# Fecal metabolite levels in rats with ANIT-induced cholestasis, with and without Zhuyu pill (negative-ion LC-MS)

Male Sprague-Dawley rats received either vehicle, alpha-naphthyl isothiocyanate (ANIT) alone to induce cholestasis, or ANIT together with a low or high oral dose of Zhuyu pill. Zhuyu pill is a traditional Chinese herbal formula of Coptis rhizome and Evodia fruit, used clinically for cholestasis; Coptis supplies protoberberine alkaloids such as berberine. Feces were profiled by untargeted reversed-phase LC-MS in negative ion mode.

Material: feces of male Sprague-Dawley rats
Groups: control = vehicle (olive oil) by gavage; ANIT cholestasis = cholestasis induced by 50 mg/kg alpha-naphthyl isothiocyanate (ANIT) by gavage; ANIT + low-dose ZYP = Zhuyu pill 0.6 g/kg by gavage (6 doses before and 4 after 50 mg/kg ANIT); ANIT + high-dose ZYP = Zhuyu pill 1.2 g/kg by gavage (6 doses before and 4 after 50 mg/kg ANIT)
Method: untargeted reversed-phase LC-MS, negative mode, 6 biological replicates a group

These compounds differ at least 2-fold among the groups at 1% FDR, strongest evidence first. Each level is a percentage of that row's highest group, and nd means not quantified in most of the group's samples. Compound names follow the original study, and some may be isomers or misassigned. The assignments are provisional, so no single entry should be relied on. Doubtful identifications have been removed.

| name | control | ANIT cholestasis | ANIT + low-dose ZYP | ANIT + high-dose ZYP |
| --- | --- | --- | --- | --- |
| Enterodiol | 100 | 31 | 5 | 39 |
| 7-Ketodeoxycholic acid | 100 | 4 | 8 | 10 |
| Hexadecanedioic acid | 100 | 10 | 11 | 11 |
| Xanthurenic acid | 21 | 100 | 100 | 61 |
| Tryptophan | 31 | 82 | 100 | 64 |
| Kynurenic acid | 100 | 37 | 39 | 20 |

7-Ketodeoxycholic acid and hexadecanedioic acid peak in controls and fall to roughly a tenth or less in every ANIT-exposed group, whether or not Zhuyu pill was given. Tryptophan and xanthurenic acid run the other way, highest in ANIT-exposed groups. Both Zhuyu pill groups also received ANIT, so they should be read against the ANIT-only group.